# Cer 41:2;O2

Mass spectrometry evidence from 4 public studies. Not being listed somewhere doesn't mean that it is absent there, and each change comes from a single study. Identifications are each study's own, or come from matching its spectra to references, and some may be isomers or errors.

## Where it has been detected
- breast milk (Homo sapiens)  1 study
- esophageal squamous cell carcinoma cells (Homo sapiens)  1 study
- gastrocnemius muscle (Mus musculus)  1 study
- blood serum (Rattus norvegicus)  1 study